# Chiro-inositol

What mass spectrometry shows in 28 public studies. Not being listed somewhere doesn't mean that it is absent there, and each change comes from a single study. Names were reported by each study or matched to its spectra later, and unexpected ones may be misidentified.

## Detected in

• urine (Homo sapiens) [3 studies]
• blood serum (Mus musculus) [3 studies]
• blood plasma (Homo sapiens) [2 studies]
• feces (Homo sapiens) [2 studies]
• cecal contents (Mus musculus) [2 studies]
• gastrocnemius muscle (Mus musculus) [2 studies]
• quadriceps muscle (Mus musculus) [2 studies]
• taproot (Beta vulgaris) [1 study]
• colostrum (Homo sapiens) [1 study]
• blood serum (Homo sapiens) [1 study]
• bronchial epithelial lining fluid (Homo sapiens) [1 study]
• patient-derived xenograft tumor (Homo sapiens with Mus musculus) [1 study]
• glioblastoma xenograft (Homo sapiens with Mus musculus) [1 study]
• seed (Medicago truncatula) [1 study]
• blood plasma (Mus musculus) [1 study]
• placenta (Mus musculus) [1 study]
• fetal serum (Mus musculus) [1 study]
• striatum (Mus musculus) [1 study]
• heart (Mus musculus) [1 study]
• cecal content (Rattus norvegicus) [1 study]
• blood serum (Rattus norvegicus) [1 study]
• blood serum (Sus scrofa) [1 study]
• heart (Sus scrofa) [1 study]

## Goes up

• postnatal day 56 vs postnatal day 21, vehicle-treated, in mid-brain segment including basal ganglia of C57BL/6 mice: 3.3-fold (n=6)
• antibiotic treatment vs untreated, in feces of female C57BL/6J mice: 4.5-fold (n=8)

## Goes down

• ultra-processed diet vs unprocessed diet (2 weeks each, crossover), in urine (spot and 24-h) of adults in an inpatient feeding trial: 2.4-fold (n=20)